**Positive-ion metabolite profile of mouse cecal contents during Clostridioides difficile infection**

These samples come from the cecum of male C57BL/6J mice kept on normal chow, pretreated with antibiotics and clindamycin, and then infected with C. difficile strain VPI 10463 spores. The cecal contents were extracted with methanol–water and analysed by reverse-phase UHPLC with high-resolution mass spectrometry in positive ion mode. Compounds here may come from the host, the diet, the remaining commensal bacteria or the pathogen itself.

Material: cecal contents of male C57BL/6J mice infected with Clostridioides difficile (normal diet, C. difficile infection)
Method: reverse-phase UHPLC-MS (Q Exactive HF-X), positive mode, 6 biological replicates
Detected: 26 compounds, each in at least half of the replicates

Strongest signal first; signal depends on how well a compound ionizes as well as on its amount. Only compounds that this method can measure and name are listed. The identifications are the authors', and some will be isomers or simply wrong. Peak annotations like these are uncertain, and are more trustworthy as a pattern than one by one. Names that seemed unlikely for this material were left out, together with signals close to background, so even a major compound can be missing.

LPC 16:0; Ile-Pro; LPC 18:1; LPE 16:0; Linoleoyl ethanolamide; LPC 18:2; LPC O-16:0; LPE 18:1; CAR 16:0; Val-Lys; LPC 17:0; LPE 18:2; Stearoyl ethanolamide; LPC 15:0; 13-HODE; Dihydrodaidzein; 1-Pyrroline-5-carboxylic acid; N-Acetylhistamine.
Spermine; Pro-Glu; Phe-Ile; Gln-Val; Enterolactone; Putrescine; Ile-Phe; Stercobilin.

Lysophosphatidylcholines lead the list, joined by N-acylethanolamines such as linoleoyl and stearoyl ethanolamide and palmitoylcarnitine. Microbial transformation products of diet and host are present: dihydrodaidzein and enterolactone derive from plant isoflavones and lignans in chow, and stercobilin from bacterial reduction of bilirubin. The polyamines spermine and putrescine and the proline-pathway intermediate 1-pyrroline-5-carboxylic acid are also detected.